**Untargeted metabolites in serum from healthy adults (positive-ion HILIC LC-MS)**

Serum from healthy adult volunteers was analysed by untargeted liquid chromatography–mass spectrometry in positive electrospray mode, with identifications matched to authentic standards. The volunteers served as controls in a study of circulating proteins and metabolites across chronic hepatitis B, liver cirrhosis and hepatocellular carcinoma. Positive mode favours basic and zwitterionic molecules such as choline-containing phospholipids, amino acids and acylcarnitines.

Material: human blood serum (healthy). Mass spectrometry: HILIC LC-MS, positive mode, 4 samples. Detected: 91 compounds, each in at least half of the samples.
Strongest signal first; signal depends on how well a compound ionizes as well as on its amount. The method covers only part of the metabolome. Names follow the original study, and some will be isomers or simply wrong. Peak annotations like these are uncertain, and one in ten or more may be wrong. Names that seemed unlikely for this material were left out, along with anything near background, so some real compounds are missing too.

* LPC 16:0
* LPC 18:0
* PC 16:0_18:2
* SM 34:1;O2
* LPC 18:2
* Arginine
* LPC 18:1
* FA 20:2
* Carnitine
* PC 16:0_22:6
* Betaine
* Creatinine
* Histidine
* CAR 2:0
* PC 18:0_22:6
* SM 18:1;O2/18:1
* SM 18:1;O2/24:1
* PC P-18:0/20:4
* LPC O-16:0
* LPC 14:0
* PC O-16:0/20:4
* LPC P-16:0
* FA 20:3
* MG 18:0
* 3-Methylhistidine
* LPC 17:0
* PC 16:0_16:0
* Hypoxanthine
* CAR 10:0
* Stachydrine
* Glutamine
* Isobutyrylcarnitine
* CAR 8:0
* 5-Aminovaleric acid betaine
* PC P-18:0/22:6
* Valine
* ADMA
* CAR 3:0
* Urea
* Paraxanthine
* N1-Methyl-2-pyridone-5-carboxamide
* CAR 18:1
* CAR 18:2
* MG 18:2
* LPC 15:0
* Pro-Hyp
* Arachidonic acid
* Sphingosine
* Trimethylamine N-oxide
* LPC 20:0
* CAR 5:0
* Cholesterol
* LPC O-18:0
* Glutamic acid
* Phenylalanine
* Ornithine
* CAR 6:0
* PE O-18:1_20:4
* Glutarylcarnitine
* Trigonelline
* Nicotinamide
* Tyrosine
* Cystine
* Caffeine
* Isoleucine
* Uracil
* Ergothioneine
* 3-Hydroxybutyrylcarnitine
* 1-Methyladenosine
* Phe-Ile
* Phenylacetylglutamine
* 5-Acetylamino-6-formylamino-3-methyluracil
* CAR 12:0
* Cer 18:1;O2/16:0
* Cortisol
* PE 16:0_22:6
* Glu-Ala
* Urocanic acid
* 3-Hydroxyisovalerylcarnitine
* CAR 14:0
* CAR 18:0
* 5'-Methylthioadenosine
* 5-Acetylamino-6-amino-3-methyluracil
* Leu-Val
* Serine
* 7-Methylguanine
* Glycocholic acid
* Kynurenic acid
* Leu-Ala
* Acetaminophen
* 4-Acetamidobutanoic acid

Lysophosphatidylcholines, led by LPC 16:0 and LPC 18:0, together with phosphatidylcholines and sphingomyelin dominate the signal, as expected for choline-headgroup lipids that ionize strongly in positive mode. Carnitine and a series of short- to long-chain acylcarnitines are present, reflecting fatty acid transport for mitochondrial oxidation. Caffeine, paraxanthine, stachydrine and acetaminophen come from diet or medication.